Extracellular metabolites of an evolved versus parental malate-producing Saccharomyces cerevisiae strain

A malate-producing yeast strain, built on a chassis lacking SER3, SER33 and ZWF1 with a TCA cycle disruption, underwent about 100 days of adaptive laboratory evolution by serial transfer. After evolution it grew without glycine. The evolved strain was grown without glycine and its glycine-supplemented parent with it, and culture supernatants were compared by targeted GC-MS.

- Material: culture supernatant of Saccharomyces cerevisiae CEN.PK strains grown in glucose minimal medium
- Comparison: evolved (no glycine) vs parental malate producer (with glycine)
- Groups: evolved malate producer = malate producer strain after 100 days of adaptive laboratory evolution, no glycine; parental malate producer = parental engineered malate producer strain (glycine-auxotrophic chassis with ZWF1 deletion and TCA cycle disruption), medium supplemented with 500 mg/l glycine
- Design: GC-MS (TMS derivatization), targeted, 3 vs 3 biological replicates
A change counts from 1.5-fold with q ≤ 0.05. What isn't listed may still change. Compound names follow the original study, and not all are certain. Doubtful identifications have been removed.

Of 17 compounds tested, 2 were higher and none lower in “evolved malate producer” than in “parental malate producer”.

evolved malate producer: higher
- 2-Oxoglutaric acid: 4.3x, 3/3 agree, q=0.01
- Glucose: 1.7x, 3/3 agree, q=0.02

2-Oxoglutaric acid rises in the evolved strain's supernatant. More glucose is left in the evolved strain's medium, which suggests that less glucose had been consumed by the time of sampling. The groups also differ in glycine supplementation, so changes may partly reflect the medium.